**Intracellular metabolites detected in Comamonas testosteroni KF-1 grown with replete or limiting nutrients**

Comamonas testosteroni KF-1 is a bacterium isolated from wastewater that stores carbon as polyhydroxyalkanoate (PHA) polymers and glycogen when inorganic nutrients such as nitrogen run short. Cells were collected during exponential growth under different nutrient conditions, quenched in cold methanol–acetonitrile–water, and the extracts were analysed by ion-pairing reversed-phase LC-MS in negative ion mode. The list gives the compounds identified across all conditions together, without amounts.

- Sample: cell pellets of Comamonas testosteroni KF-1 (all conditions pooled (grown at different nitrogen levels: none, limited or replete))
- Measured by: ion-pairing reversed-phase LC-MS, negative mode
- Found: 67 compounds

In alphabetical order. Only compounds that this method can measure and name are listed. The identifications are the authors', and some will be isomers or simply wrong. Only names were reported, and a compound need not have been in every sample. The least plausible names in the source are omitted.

- 2-Keto-gluconic acid
- 2-Oxoglutaric acid
- 3-Phosphoglyceric acid
- 4-Hydroxybenzoic acid
- 6-Phosphogluconic acid
- Acetyl-CoA
- Adenine
- Adenosine
- ADP
- ADP-glucose
- AMP
- ATP
- CDP
- Citramalic acid
- Citric acid
- CTP
- dAMP
- dCMP
- dGMP
- dTMP
- dUMP
- FAD
- Fructose 1,6-bisphosphate
- Fructose 6-phosphate
- Fumaric acid
- GDP
- Gluconic acid
- Glutathione
- GMP
- GTP
- Guanine
- Guanosine
- Hypoxanthine
- IMP
- Inosine
- Isoleucine
- Lactic acid
- Leucine
- Malic acid
- N-Acetylalanine
- N-Acetylglutamic acid
- N-Acetylglutamine
- NADPH
- Orotic acid
- Pantothenic acid
- Phenylalanine
- Phosphoenolpyruvic acid
- Pyroglutamic acid
- Ribose 5-phosphate
- Sedoheptulose 7-phosphate
- Shikimate 3-phosphate
- Succinic acid
- Thymidine
- Thymine
- Tryptophan
- UDP
- UDP-glucose
- UDP-glucuronic acid
- UDP-N-acetylglucosamine
- UMP
- Uracil
- Uric acid
- Uridine
- UTP
- Xanthine
- Xanthosine
- Xanthosine 5'-monophosphate

The identified compounds span glycolysis and gluconeogenesis, the pentose phosphate pathway, the TCA cycle, and nucleotide metabolism, together with the sugar nucleotides ADP-glucose and UDP-glucose, which are activated glucose donors for polysaccharide synthesis. Acetyl-CoA, the starting unit for PHA synthesis, is also among them. Negative-mode ion-pairing chromatography favours acidic and phosphorylated compounds, so neutral and basic metabolites, including most amino acids, are under-represented.